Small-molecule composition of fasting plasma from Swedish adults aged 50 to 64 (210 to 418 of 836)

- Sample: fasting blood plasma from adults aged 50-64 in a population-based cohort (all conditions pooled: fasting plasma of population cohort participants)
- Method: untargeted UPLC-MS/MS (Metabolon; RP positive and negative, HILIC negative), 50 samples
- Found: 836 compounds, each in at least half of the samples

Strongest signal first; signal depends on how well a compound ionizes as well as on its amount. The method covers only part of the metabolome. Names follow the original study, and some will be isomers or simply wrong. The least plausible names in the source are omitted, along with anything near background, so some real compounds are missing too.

2-Piperidone; beta-Alanine; Lyxonic acid; N-Acetylthreonine; FA 12:1; Arabonic acid or Xylonic acid; Cer 42:3;O2 (tentative); SM 40:3;O2 (tentative); 5-Acetylamino-6-amino-3-methyluracil; Deoxycholic acid: found in 48 of 50; FA 14:2 (tentative); 2-Oxobutanoic acid.
CAR 16:0; Carotene diol; Glycochenodeoxycholic acid; Ribonic acid; CAR 4:0; 1-Methylhistidine; PC 14:0_16:0; 2,6-Dihydroxybenzoic acid; Cer 18:1;O2/16:0; Aspartic acid; FA 12:1 (tentative); CAR 10:1.
PC 14:0_20:4 (tentative); SM 32:2;O2 (tentative); Octadecenedioic acid; Pro-Hyp; Mannonic acid (tentative); MG 18:2; CAR 14:1 (tentative); Cysteine; Xanthine; PE 16:0_20:4 (tentative); SM 43:1;O2 (tentative); 3-Methylxanthine.
Epiandrosterone sulfate; Pregnenediol sulfate (tentative); PE 16:0_22:6 (tentative); DG 18:1_18:2; LPI 20:4 (tentative); PE 18:0_18:1; SM 18:0;O2/22:0 (tentative); LPE 18:0 (tentative); 1-Methyluric acid; LPE 18:2 (tentative); SM 38:0;O2 (tentative); Ascorbic acid 2-sulfate.
S-Methylcysteine sulfoxide; CAR 12:0; LPE 18:0; PE 16:0_18:1; 1-Methylxanthine; Dihydrouridine; PI 18:0_18:2; LPI 18:0; PC 18:2_18:3 (tentative); 2,3-Dihydroxy-5-methylthio-4-pentenoic acid (tentative); PE 16:0_18:2; 2-Oxoglutaramic acid (tentative).
Stearidonic acid; 3-Methylhistidine; Ascorbic acid 3-sulfate (tentative); Thioproline; 1,7-Dimethyluric acid; Caprylic acid; FA 10:1 (tentative); Glycerol; Acetylglycine; CAR 12:1: found in 47 of 50; LPC P-16:0 (tentative); 3-Hydroxy-3-methylglutaric acid.
3-Hydroxypyridine sulfate; Perfluorooctanesulfonic acid; Cer 18:1;O2/18:0 (tentative); Phenyllactic acid; Gulonic acid (tentative): found in 43 of 50; 5-Acetylamino-6-formylamino-3-methyluracil: found in 49 of 50; Guaiacol sulfate; 7alpha-Hydroxy-3-oxo-4-cholestenoic acid; SM 18:2;O2/18:1 (tentative); LPE 20:4 (tentative); Androstenediol monosulfate; 3-Hydroxymyristic acid.
CAR 18:2 (tentative); 4-Pyridoxic acid; Paraxanthine; Chenodeoxycholic acid: found in 44 of 50; Glycocholenic acid sulfate (tentative); SM 18:0;O2/14:0 (tentative); PE P-18:0/18:1; Imidazolelactic acid; 3beta-Hydroxy-5-cholestenoic acid; LPE 18:1; Glycodeoxycholic acid: found in 43 of 50; PE 18:0_22:6 (tentative).
N-Acetylaspartic acid; PE 18:1_20:4 (tentative); Bilirubin (tentative); Tartronic acid; 3,4-Dihydroxybutyric acid; N-Methylpipecolic acid; CAR 11:1; Methionine sulfoxide; Homostachydrine (tentative); LPE 16:0; Indole-3-propionic acid; Sulfolithocholylglycine (tentative).
Pregnenetriol disulfate (tentative); CAR 18:0; LacCer 18:1;O2/24:1 (tentative); Mannitol or Sorbitol; PE P-16:0/18:1 (tentative); 2-Aminophenol sulfate; Pregnenetriol sulfate (tentative); 4-Ethylphenyl sulfate; 4-Allylphenol sulfate; N-Formylmethionine; LPI 18:1; PE 18:1_18:2 (tentative).
LPC 18:3 (tentative); CAR 8:0;OH; N,N-Dimethyl-Pro-Pro; N5-Acetylornithine; Fumaric acid; FA 22:2; 3-Methylcatechol sulfate; 2-Methylserine: found in 45 of 50; Cinnamoylglycine; 3-Hydroxydodecanoic acid; CAR 5:0; LPI 18:2 (tentative).
5alpha-Androstane-3beta,17beta-diol disulfate; beta-Cryptoxanthin; 13-HODE or 9-HODE; Fructose: found in 48 of 50; Phosphocholine; 3-Hydroxyhippuric acid; Cer 40:2;O2 (tentative): found in 49 of 50; 3-Hydroxystearic acid: found in 48 of 50; gamma-Glu-Thr; Palmitoylethanolamide; gamma-Glu-Gly; SM 31:1;O2 (tentative).
Cholesterol sulfate; HexCer 18:2;O2/22:0 (tentative); 16alpha-Hydroxy-DHEA 3-sulfate; CAR 16:1 (tentative); Fructoselysine; FA 12:2 (tentative); 4-Acetamidobutanoic acid; Oleoyl ethanolamide; Indole-3-acetic acid; CAR 10:0;OH; PE P-16:0/18:2 (tentative); CAR 14:0.
N-Acetyltaurine; Hydrocinnamic acid; S1P; CAR 6:0; Indole-3-carboxaldehyde; Glucuronic acid; O-Sulfotyrosine; Tridecenedioic acid (tentative); Orotic acid; 9-Hydroxystearic acid: found in 49 of 50; 3-Hydroxyisovaleric acid; 3-Hydroxydecanoic acid.
gamma-Glu-Lys; Caproic acid; 3-Methylglutaconic acid; Arabitol or Xylitol; 16-Hydroxyhexadecanoic acid; 4-Ethylcatechol sulfate; 2-Hydroxydecanoic acid; Isovaleric acid; N-Acetylisoputreanine; Cysteine-glutathione disulfide: found in 49 of 50; 7-Methylguanine; Citraconic acid or Glutaconic acid: found in 49 of 50.
Salicylic acid; Ergothioneine; Dimethyl sulfone; 3-Hydroxystachydrine (tentative): found in 39 of 50; Urocanic acid; Cysteinylglycine disulfide; SM 18:1;O2/16:0;O (tentative); Glycerophosphoethanolamine; 4-Vinylcatechol sulfate: found in 47 of 50; Maleic acid: found in 48 of 50; PI 16:0_18:1 (tentative); HexCer 18:1;O2/24:1;OH (tentative).
HexCer 18:1;O2/18:0; N-Acetylarginine; CAR 26:0 (tentative); PI 18:0_18:1 (tentative): found in 49 of 50; 3-Hydroxy-2-ethylpropionic acid; cis-3,4-Methyleneheptanoic acid; PC 16:1_18:3 (tentative); Biliverdin; Decadienedioic acid (tentative); 6-Hydroxyindole sulfate; Glycocholic acid; SM 33:2;O2 (tentative).
Dihydrocaffeic acid sulfate: found in 48 of 50; 1-Methyladenosine; PS 18:0_18:1: found in 49 of 50; Octadecanedioic acid; FA 22:3: found in 44 of 50.